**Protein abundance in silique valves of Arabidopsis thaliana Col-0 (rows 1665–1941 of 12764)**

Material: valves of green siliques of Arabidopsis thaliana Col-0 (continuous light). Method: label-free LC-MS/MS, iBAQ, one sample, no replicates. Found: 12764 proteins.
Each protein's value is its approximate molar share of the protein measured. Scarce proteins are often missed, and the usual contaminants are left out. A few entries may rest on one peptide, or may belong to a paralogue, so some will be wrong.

- Acyl carrier protein 2, mitochondrial (MTACP2) [O80800] | 98 ppm
- Peptide methionine sulfoxide reductase B5 (MSRB5) [Q9ZS91] | 97 ppm
- glucose-6-phosphate 1-epimerase (At5g57330) [AT5G57330] | 97 ppm
- RNA-binding protein Y14 (Y14) [F4I9J7] | 97 ppm
- Large ribosomal subunit protein eL33z (RPL35AB) [Q9FZH0] | 97 ppm
- 2-dehydro-3-deoxyphosphooctonate aldolase 1 (KDSA1) [Q9AV97] | 97 ppm
- ER membrane protein complex subunit 1 (At5g11560) [AT5G11560] | 97 ppm
- Eukaryotic translation initiation factor 4C (At2g04520) [AT2G04520] | 97 ppm
- Photosynthetic NDH subunit of subcomplex B 1, chloroplastic (PNSB1) [Q9S9N6] | 97 ppm
- MD-2-related lipid-recognition protein 3 (ML3) [Q9FF98] | 96 ppm
- 5-oxoprolinase 1 (OXP1) [Q9FIZ7] | 96 ppm
- AT5G23890 protein (At5g23890) [AT5G23890] | 96 ppm
- Germin-like protein subfamily 1 member 7 (At3g05950) [Q9SFF9] | 96 ppm
- Dihydrolipoyllysine-residue acetyltransferase component 1 of pyruvate dehydrogenase complex, mitochondrial (LTA3) [Q0WQF7] | 96 ppm
- Phosphoenolpyruvate/phosphate translocator 1, chloroplastic (PPT1) [Q8RXN3] | 96 ppm
- Rhodanese-like domain-containing protein 11, chloroplastic (STR11) [Q0WWT7] | 96 ppm
- 26S proteasome non-ATPase regulatory subunit 3 homolog A (RPN3A) [Q9LNU4] | 96 ppm
- Thioredoxin H2 (TRX2) [Q38879] | 96 ppm
- Pyruvate kinase (At5g63680) [AT5G63680] | 96 ppm
- (thale cress) hypothetical protein (At1g17620) [AT1G17620] | 96 ppm
- ATP synthase subunit a, chloroplastic (atpI) [P56758] | 95 ppm
- MICOS complex subunit MIC10 (MIC10) [Q8LAJ9] | 95 ppm
- Universal stress protein PHOS34 (PHOS34) [Q8L4N1] | 95 ppm
- Plastidial pyruvate kinase 1, chloroplastic (PKP1) [Q9LIK0] | 95 ppm
- (thale cress) hypothetical protein (At4g29480) [AT4G29480] | 95 ppm
- Fatty acid amide hydrolase (FAAH) [Q7XJJ7] | 95 ppm
- Inositol-phosphate phosphatase (VTC4) [Q9M8S8] | 95 ppm
- Small ribosomal subunit protein eS7y (RPS7B) [Q9M885] | 95 ppm
- Iron-sulfur cluster assembly protein 1 (ISU1) [O49627] | 95 ppm
- Uncharacterized protein At1g76010 (At1g76010) [AT1G76010] | 95 ppm
- ATPase 11, plasma membrane-type (AHA11) [Q9LV11] | 95 ppm
- Alpha/beta-Hydrolases superfamily protein (At3g47590) [AT3G47590] | 95 ppm
- ATP-dependent 6-phosphofructokinase 3 (PFK3) [Q94AA4] | 94 ppm
- Purple acid phosphatase 10 (PAP10) [Q9SIV9] | 94 ppm
- Leucine--tRNA ligase, cytoplasmic (At1g09620) [F4I116] | 94 ppm
- Fasciclin-like arabinogalactan protein 9 (FLA9) [Q9ZWA8] | 94 ppm
- Insulin-degrading enzyme-like 1, peroxisomal (PXM16) [O22941] | 94 ppm
- NADH dehydrogenase [ubiquinone] 1 alpha subcomplex subunit 13-B (At2g33220) [O49313] | 94 ppm
- Vacuolar protein sorting-associated protein 26B (VPS26B) [Q9T091] | 94 ppm
- MLP-like protein 43 (MLP43) [Q9SSK5] | 94 ppm
- Universal stress protein PHOS32 (PHOS32) [Q8VYN9] | 94 ppm
- Eukaryotic translation initiation factor 5A-3 (ELF5A-3) [Q9C505] | 94 ppm
- 1-deoxy-D-xylulose 5-phosphate reductoisomerase, chloroplastic (DXR) [Q9XFS9] | 94 ppm
- ABC transporter I family member 6, chloroplastic (ABCI6) [Q9CAF5] | 94 ppm
- phosphoglucomutase (alpha-D-glucose-1,6-bisphosphate-dependent) (At5g17530) [AT5G17530] | 94 ppm
- Serine protease SPPA, chloroplastic (SPPA) [Q9C9C0] | 94 ppm
- Eukaryotic initiation factor 4A-III homolog (EIF4A3) [Q94A52] | 94 ppm
- Uridine 5'-monophosphate synthase (PYRE-F) [Q42586] | 94 ppm
- Protease Do-like 2, chloroplastic (DEGP2) [O82261] | 94 ppm
- Bifunctional 3-dehydroquinate dehydratase/shikimate dehydrogenase, chloroplastic (EMB3004) [Q9SQT8] | 94 ppm
- Probable inactive receptor kinase At5g16590 (At5g16590) [Q9FMD7] | 93 ppm
- Calcium-transporting ATPase 1, endoplasmic reticulum-type (ECA1) [P92939] | 93 ppm
- Protoporphyrinogen oxidase 2, chloroplastic/mitochondrial (PPOX2) [Q8S9J1] | 93 ppm
- At1g21350 (At1g21350) [AT1G21350] | 93 ppm
- Translocase of chloroplast 34, chloroplastic (TOC34) [Q38906] | 93 ppm
- Ran-binding protein 1 homolog b (RANBP1B) [Q8RWG8] | 93 ppm
- Probable acyl-activating enzyme 5, peroxisomal (AAE5) [Q9FFE6] | 93 ppm
- Tropinone reductase homolog At2g29340 (At2g29340) [F4IKM1] | 93 ppm
- Mitochondrial pyruvate carrier 1 (MPC1) [Q949R9] | 93 ppm
- Methylcrotonoyl-CoA carboxylase beta chain, mitochondrial (MCCB) [Q9LDD8] | 93 ppm
- Vesicle-fusing ATPase (NSF) [Q9M0Y8] | 93 ppm
- Oligouridylate-binding protein 1C (UBP1C) [Q9LJH8] | 93 ppm
- V-type proton ATPase subunit a2 (VHA-a2) [Q9SJT7] | 93 ppm
- Glucan endo-1,3-beta-glucosidase 8 (At1g64760) [Q6NKW9] | 93 ppm
- Heat shock 70 kDa protein 17 (HSP70-17) [F4JMJ1] | 93 ppm
- Thioredoxin X, chloroplastic (ATHX) [Q8LD49] | 93 ppm
- Pre-mRNA-processing factor 19 homolog 2 (PRP19B) [O22785] | 93 ppm
- Ubiquitin C-terminal hydrolase 13 (UBP13) [Q84WU2] | 92 ppm
- Thaumatin-like protein (At5g40020) [AT5G40020] | 92 ppm
- DJ-1 protein homolog F (DJ1F) [Q9M1G8] | 92 ppm
- Peroxidase 17 (PER17) [Q9SJZ2] | 92 ppm
- Fe2OG dioxygenase domain-containing protein (At3g19010) [AT3G19010] | 92 ppm
- MICOS complex subunit MIC60, mitochondrial (MIC60) [Q9ASV5] | 92 ppm
- Putative L-ascorbate peroxidase 6 (APX6) [Q8GY91] | 92 ppm
- Hypersensitive-induced response protein 4 (HIR4) [Q9FHM7] | 92 ppm
- Zinc finger BED domain-containing protein DAYSLEEPER (HAT) [Q9M2N5] | 92 ppm
- Methylesterase 3 (MES3) [O80477] | 92 ppm
- NQR [AT1G49670] | 92 ppm
- HINT 2 (At1g31160) [AT1G31160] | 92 ppm
- Peroxisomal membrane protein 11E (PEX11E) [Q84JW1] | 92 ppm
- Palmitoyl-protein thioesterase 1 (At3g60340) [AT3G60340] | 91 ppm
- Small ribosomal subunit protein eS12y (RPS12C) [Q9SKZ3] | 91 ppm
- Germin-like protein subfamily 1 member 3 (At3g04170) [Q9M8X3] | 91 ppm
- Ubiquitin-conjugating enzyme E2 13 (UBC13) [Q42541] | 91 ppm
- Hsp70-Hsp90 organizing protein 2 (HOP2) [Q5XEP2] | 91 ppm
- Phosphoglucan phosphatase LSF1, chloroplastic (LSF1) [F4J117] | 91 ppm
- 3-hydroxyisobutyryl-CoA hydrolase-like protein 5 (At1g06550) [Q9SHJ8] | 91 ppm
- SEC12-like protein 2 (STL2P) [Q39221] | 91 ppm
- Ribonuclease TUDOR 2 (TSN2) [Q9FLT0] | 91 ppm
- 3-hydroxyisobutyryl-CoA hydrolase 1 (CHY1) [Q9LKJ1] | 91 ppm
- Receptor-like cytoplasmic kinase 1 (CARK1) [Q9LUT0] | 91 ppm
- Large ribosomal subunit protein uL29y (RPL35B) [O80626] | 91 ppm
- N-(5'-phosphoribosyl)anthranilate isomerase 1, chloroplastic (PAI1) [Q42440] | 90 ppm
- Small ribosomal subunit protein uS3z (RPS3A) [Q9SIP7] | 90 ppm
- Protein MANNAN SYNTHESIS-RELATED 1 (MSR1) [Q9LU40] | 90 ppm
- UDP-glycosyltransferase 74C1 (UGT74C1) [Q9SKC1] | 90 ppm
- UMP-CMP kinase 3 (UMK3) [O04905] | 90 ppm
- pFDCC methylesterase MES16 (MES16) [O23512] | 90 ppm
- AT1G70770 | 90 ppm
- Villin-3 (VLN3) [O81645] | 90 ppm
- Uncharacterized protein At5g48480 (At5g48480) [Q9LV66] | 90 ppm
- Serine carboxypeptidase-like 26 (SCPL26) [Q9ZQQ0] | 90 ppm
- Uncharacterized protein (At5g11810) [AT5G11810] | 90 ppm
- Thiamine pyrophosphokinase 1 (TPK1) [B9DGU7] | 90 ppm
- Large ribosomal subunit protein uL22c (rpl22) [P56795] | 89 ppm
- GDSL esterase/lipase At2g03980 (At2g03980) [Q9SIF5] | 89 ppm
- Synaptotagmin-5 (SYT5) [Q8L706] | 89 ppm
- Expressed protein (At2g21960) [AT2G21960] | 89 ppm
- Multiple organellar RNA editing factor 9, chloroplastic (MORF9) [Q9LPZ1] | 89 ppm
- Methylcrotonoyl-CoA carboxylase subunit alpha, mitochondrial (MCCA) [Q42523] | 89 ppm
- Large ribosomal subunit protein eL27x (RPL27C) [P51419] | 89 ppm
- Probable proteasome inhibitor (At3g53970) [Q9M330] | 89 ppm
- V-type proton ATPase subunit c''1 (VHA-c''1) [Q9SZY7] | 89 ppm
- CO(2)-response secreted protease (CRSP) [Q9LNU1] | 89 ppm
- Sugar transporter ERD6-like 4 (At1g19450) [Q93YP9] | 89 ppm
- Dolichyl-diphosphooligosaccharide--protein glycosyltransferase subunit 1A (OST1A) [Q9SFX3] | 89 ppm
- NAD(P)-binding domain-containing protein (At5g10730) [AT5G10730] | 89 ppm
- AT5G41970 | 89 ppm
- V-type proton ATPase subunit d1 (VHA-d1) [Q9LJI5] | 89 ppm
- Amine oxidase [copper-containing] zeta, peroxisomal (CuAOzeta) [Q8L866] | 89 ppm
- Methylesterase 10 (MES10) [Q8S9K8] | 89 ppm
- Small ribosomal subunit protein uS5c (rps5) [P93014] | 88 ppm
- Protein IN CHLOROPLAST ATPASE BIOGENESIS, chloroplastic (PAB) [Q94JY0] | 88 ppm
- Uncharacterized protein (At5g47330) [AT5G47330] | 88 ppm
- Electron transfer flavoprotein subunit alpha, mitochondrial (ETFA) [Q9C6I6] | 88 ppm
- Aspartyl protease family protein 2 (APF2) [Q9LNJ3] | 88 ppm
- Protein disulfide-isomerase 5-2 (PDIL5-2) [Q94F09] | 88 ppm
- CASP-like protein 1E2 (At4g15620) [O23413] | 88 ppm
- Proteasome subunit beta type-7-A (PBB1) [O23710] | 88 ppm
- emb2734 [AT5G19820] | 88 ppm
- Probable protein phosphatase 2C 76 (At5g53140) [Q94AT1] | 88 ppm
- 14-3-3-like protein GF14 mu (GRF9) [Q96299] | 88 ppm
- Probable pectate lyase 8 (At3g07010) [Q9M8Z8] | 88 ppm
- AT3g15090/K15M2_24 (At3g15090) [AT3G15090] | 88 ppm
- Thylakoid lumenal 15.0 kDa protein 2, chloroplastic (At5g52970) [Q9LVV5] | 87 ppm
- Expressed protein (At2g36885) [AT2G36885] | 87 ppm
- Protein NRT1/ PTR FAMILY 8.1 (NPF8.1) [Q9M390] | 87 ppm
- Hexokinase-2 (HXK2) [P93834] | 87 ppm
- Probable carbohydrate esterase At4g34215 (At4g34215) [Q8L9J9] | 87 ppm
- Trigger factor-like protein TIG, Chloroplastic (TIG) [Q8S9L5] | 87 ppm
- T-complex protein 1 subunit gamma (CCT3) [Q84WV1] | 87 ppm
- FAM10 family protein At4g22670 (At4g22670) [Q93YR3] | 87 ppm
- Arginine--tRNA ligase, chloroplastic/mitochondrial (EMB1027) [O23247] | 87 ppm
- AT3G08600 | 87 ppm
- Beta-adaptin-like protein B (BETAB-AD) [Q9SUS3] | 87 ppm
- Probable beta-D-xylosidase 6 (BXL6) [Q9LXA8] | 87 ppm
- V-type proton ATPase subunit G2 (VHA-G2) [O82629] | 87 ppm
- Importin subunit beta-1 (KPNB1) [Q9FJD4] | 86 ppm
- 3-isopropylmalate dehydratase small subunit 1 (SSU1) [Q9ZW85] | 86 ppm
- Beta-galactosidase 10 (BGAL10) [Q9FN08] | 86 ppm
- Uncharacterized protein At4g09620 (At4g09620) [AT4G09620] | 86 ppm
- IAA-amino acid hydrolase ILR1-like 2 (ILL2) [P54970] | 86 ppm
- Phragmoplastin DRP1E (DRP1E) [Q9FNX5] | 86 ppm
- Proliferating cellular nuclear antigen 1 (PCNA) [Q9M7Q7] | 86 ppm
- Diaminopimelate epimerase, chloroplastic (DAPF) [Q9LFG2] | 86 ppm
- ABC transporter E family member 2 (ABCE2) [Q8LPJ4] | 86 ppm
- NAD(P)-binding Rossmann-fold superfamily protein (At5g15910) [AT5G15910] | 86 ppm
- At2g03505 (At2g03505) [AT2G03505] | 86 ppm
- Allyl alcohol dehydrogenase-like protein (At3g59840) [AT3G59840] | 85 ppm
- T-complex protein 1 subunit zeta 2 (CCT6B) [Q8L7N0] | 85 ppm
- Phospholipase A1-IIgamma (DSEL) [O49523] | 85 ppm
- UDP-glucuronic acid decarboxylase 2 (UXS2) [Q9LZI2] | 85 ppm
- Small ribosomal subunit protein eS19x (RPS19C) [Q9FNP8] | 85 ppm
- Nuclear transport factor 2A (NTF2A) [Q9FZK4] | 85 ppm
- Early nodulin-like protein 9 (ENODL9) [Q9LJU1] | 85 ppm
- Phenylalanine--tRNA ligase alpha subunit, cytoplasmic (At4g39280) [Q9T034] | 85 ppm
- T10F20.8 protein (At1g18070) [AT1G18070] | 85 ppm
- Uncharacterized protein (At5g03660) [AT5G03660] | 85 ppm
- Large ribosomal subunit protein eL34z (RPL34A) [Q42351] | 85 ppm
- Alcohol dehydrogenase class-P (ADH1) [P06525] | 85 ppm
- Phragmoplastin DRP1C (DRP1C) [Q8LF21] | 85 ppm
- D-amino-acid transaminase, chloroplastic (DAAT) [Q8L493] | 85 ppm
- NAD(P)-binding Rossmann-fold superfamily protein (At4g09750) [AT4G09750] | 85 ppm
- Flavin-containing monooxygenase FMO GS-OX3 (FMOGS-OX3) [Q9SXE1] | 85 ppm
- Classical AGP protein (At5g11680) [AT5G11680] | 84 ppm
- Photosynthetic NDH subunit of lumenal location 1, chloroplastic (PNSL1) [O80634] | 84 ppm
- Protein SIEVE ELEMENT OCCLUSION A (SEOA) [Q93XX2] | 84 ppm
- Ubiquitin-conjugating enzyme E2 variant 1D (UEV1D) [Q9SVD7] | 84 ppm
- Serine/threonine-protein kinase VIK (VIK) [Q9XI87] | 84 ppm
- UDP-glycosyltransferase 73B1 (UGT73B1) [Q8VZE9] | 84 ppm
- 3-phosphoshikimate 1-carboxyvinyltransferase, chloroplastic (At2g45300) [P05466] | 84 ppm
- Vacuolar protein sorting-associated protein 32 homolog 2 (VPS32.2) [Q9SZE4] | 84 ppm
- Probable glucan 1,3-alpha-glucosidase (PSL5) [Q9FN05] | 84 ppm
- Probable pectin methylesterase CGR2 (CGR2) [Q9M2Y6] | 84 ppm
- Heparanase-like protein 3 (At5g34940) [Q9FZP1] | 84 ppm
- (thale cress) hypothetical protein (At5g44720) [AT5G44720] | 83 ppm
- Glucan endo-1,3-beta-glucosidase, acidic isoform (BG2) [P33157] | 83 ppm
- Beta-glucosidase 26, peroxisomal (BGLU26) [O64883] | 83 ppm
- Pectinesterase inhibitor 6 (PMEI6) [O22244] | 83 ppm
- NAD(P)H-quinone oxidoreductase subunit I, chloroplastic (ndhI) [P56755] | 83 ppm
- Nucleobase-ascorbate transporter 6 (NAT6) [Q27GI3] | 83 ppm
- Large ribosomal subunit protein eL36z (RPL36A) [O80929] | 83 ppm
- Villin-4 (VLN4) [O65570] | 82 ppm
- Cytochrome P450 97B3, chloroplastic (CYP97B3) [O23365] | 82 ppm
- Proline--tRNA ligase, chloroplastic/mitochondrial (OVA6) [Q9FYR6] | 82 ppm
- Riboflavin synthase (At2g20690) [AT2G20690] | 82 ppm
- Peroxidase 23 (PER23) [O80912] | 82 ppm
- Isoaspartyl peptidase/L-asparaginase 1 (At5g08100) [P50287] | 82 ppm
- At2g32240/F22D22.1 (At2g32240) [AT2G32240] | 82 ppm
- Tryptophan synthase alpha chain, chloroplastic (TSA1) [Q42529] | 82 ppm
- 4-hydroxy-3-methylbut-2-enyl diphosphate reductase, chloroplastic (ISPH) [Q94B35] | 82 ppm
- Trifunctional UDP-glucose 4,6-dehydratase/UDP-4-keto-6-deoxy-D-glucose 3,5-epimerase/UDP-4-keto-L-rhamnose-reductase RHM1 (RHM1) [Q9SYM5] | 82 ppm
- Dolichyl-diphosphooligosaccharide--protein glycosyltransferase subunit 1B (OST1B) [Q9ZUA0] | 82 ppm
- Glucose-6-phosphate 1-dehydrogenase 6, cytoplasmic (G6PD6) [Q9FJI5] | 82 ppm
- Eukaryotic translation initiation factor 3 subunit A (TIF3A1) [Q9LD55] | 82 ppm
- Alternative NAD(P)H-ubiquinone oxidoreductase C1, chloroplastic/mitochondrial (NDC1) [Q8GXR9] | 82 ppm
- Protein transport protein SEC13 homolog B (SEC13B) [O64740] | 82 ppm
- Glucan endo-1,3-beta-glucosidase 6 (At5g58090) [Q93Z08] | 82 ppm
- Alpha/beta hydrolase family protein (At1g73750) [AT1G73750] | 82 ppm
- Sugar transport protein 13 (STP13) [Q94AZ2] | 82 ppm
- T-complex protein 1 subunit beta (CCT2) [Q940P8] | 82 ppm
- Endoglucanase 8 (CEL1) [Q9CAC1] | 82 ppm
- Cysteine proteinase inhibitor 5 (CYS5) [Q41916] | 82 ppm
- Protoporphyrinogen oxidase 1, chloroplastic (PPOX1) [P55826] | 81 ppm
- Urease accessory protein G (UREG) [O64700] | 81 ppm
- Transmembrane 9 superfamily member 3 (TMN3) [Q9ZPS7] | 81 ppm
- Transmembrane 9 superfamily member 11 (TMN11) [Q9FYQ8] | 81 ppm
- Uncharacterized protein At3g12050 (At3g12050) [AT3G12050] | 81 ppm
- AT5G37360 | 81 ppm
- At1g10590/F20B24_1 (At1g10590) [AT1G10590] | 81 ppm
- Pyridoxal phosphate homeostasis protein (At1g11930) [AT1G11930] | 81 ppm
- Diacylglycerol kinase 3 (DGK3) [Q8VZG1] | 81 ppm
- FGGY carbohydrate kinase domain-containing protein (At4g30310) [AT4G30310] | 81 ppm
- AT4G38420 protein (At4g38420) [AT4G38420] | 81 ppm
- Protein SIEVE ELEMENT OCCLUSION B (SEOB) [Q9SS87] | 81 ppm
- Large ribosomal subunit protein eL18y (RPL18B) [P42791] | 81 ppm
- Transmembrane 9 superfamily member 7 (TMN7) [Q9LIC2] | 81 ppm
- Cysteine sulfinate desulfinase/cysteine desulfurase and related enzymes (At2g43945) [AT2G43945] | 80 ppm
- Calreticulin-3 (CRT3) [O04153] | 80 ppm
- At1g72640 (At1g72640) [AT1G72640] | 80 ppm
- At3g17770 (At3g17770) [AT3G17770] | 80 ppm
- Bifunctional aspartokinase/homoserine dehydrogenase 1, chloroplastic (AKHSDH1) [Q9SA18] | 80 ppm
- Small ribosomal subunit protein eS30z/eS30y/eS30x (RPS30A) [P49689] | 80 ppm
- AT5G16550 | 80 ppm
- AT2G32090 | 80 ppm
- Copper transporter 6 (COPT6) [Q8GWP3] | 80 ppm
- Chloride channel protein CLC-c (CLC-C) [Q96282] | 80 ppm
- Glutamate--tRNA ligase, cytoplasmic (At5g26710) [O82462] | 80 ppm
- ADP-ribosylation factor GTPase-activating protein AGD5 (AGD5) [Q9FL69] | 80 ppm
- Protein HHL1, chloroplastic (HHL1) [Q8LDL0] | 80 ppm
- Alpha/beta-Hydrolases superfamily protein (At3g47560) [AT3G47560] | 80 ppm
- Trifunctional UDP-glucose 4,6-dehydratase/UDP-4-keto-6-deoxy-D-glucose 3,5-epimerase/UDP-4-keto-L-rhamnose-reductase RHM2 (RHM2) [Q9LPG6] | 80 ppm
- ABC transporter C family member 9 (ABCC9) [Q9M1C7] | 80 ppm
- Large ribosomal subunit protein eL19y (RPL19C) [P49693] | 80 ppm
- Ferredoxin-dependent glutamate synthase 2, chloroplastic (GLU2) [Q9T0P4] | 80 ppm
- Reticulon-like protein B4 (RTNLB4) [Q9FFS0] | 80 ppm
- Jacalin-related lectin 16 (JAL16) [O80735] | 80 ppm
- AIG2-like protein B (AIG2LB) [Q9FIX1] | 80 ppm
- Eukaryotic translation initiation factor 3 subunit C (TIF3C1) [O49160] | 80 ppm
- Uncharacterized protein At4g19880 (At4g19880) [AT4G19880] | 80 ppm
- Protein SPIRAL1 (SPR1) [Q9SJW3] | 79 ppm
- Alpha-L-fucosidase 3 (FXG1) [Q9FXE5] | 79 ppm
- AT4G29260 | 79 ppm
- ATP-dependent Clp protease proteolytic subunit-related protein 1, chloroplastic (CLPR1) [Q9XJ35] | 79 ppm
- Sialidase domain-containing protein (At5g57700) [AT5G57700] | 79 ppm
- Polyol transporter 5 (PLT5) [Q8VZ80] | 79 ppm
- ATP synthase E chain (At5g15320) [AT5G15320] | 79 ppm
- Uncharacterized protein At2g26470 (At2g26470) [AT2G26470] | 79 ppm
- UDP-glucose 6-dehydrogenase 3 (UGD3) [Q9LF33] | 79 ppm
- Eukaryotic translation initiation factor 3 subunit K (TIF3K1) [Q9SZA3] | 79 ppm
- Protein DNA-DAMAGE INDUCIBLE 1 (DDI1) [Q1EBV4] | 79 ppm
- Serine/arginine-rich splicing factor RSZ22 (RSZ22) [O81126] | 79 ppm
- Protein transport protein SEC31 homolog B (SEC31B) [Q8L611] | 79 ppm
- Protein mago nashi homolog (MAGO) [O23676] | 78 ppm
- Adenylosuccinate lyase (At4g18440) [AT4G18440] | 78 ppm
- AT3g27570/MMJ24_12 (At3g27570) [AT3G27570] | 78 ppm
- GEM-like protein 1 (FIP1) [Q9SE96] | 78 ppm
- Bifunctional aspartate aminotransferase and glutamate/aspartate-prephenate aminotransferase (PAT) [Q9SIE1] | 78 ppm
- At2g44210/F4I1.2 (At2g44210) [AT2G44210] | 78 ppm
- Probable dolichyl-diphosphooligosaccharide--protein glycosyltransferase subunit 3B (OST3B) [Q9SYB5] | 78 ppm
- UDP-arabinopyranose mutase 1 (RGP1) [Q9SRT9] | 78 ppm
- Branched-chain-amino-acid aminotransferase 3, chloroplastic (BCAT3) [Q9M401] | 78 ppm
- Protein trichome birefringence-like 37 (TBL37) [O22960] | 78 ppm
- Serine carboxypeptidase-like 50 (SCPL50) [Q9M9Q6] | 78 ppm
- Dihydropyrimidinase (PYD2) [Q9FMP3] | 78 ppm
- Acyl-coenzyme A oxidase 2, peroxisomal (ACX2) [O65201] | 78 ppm
- AT3G54200 | 78 ppm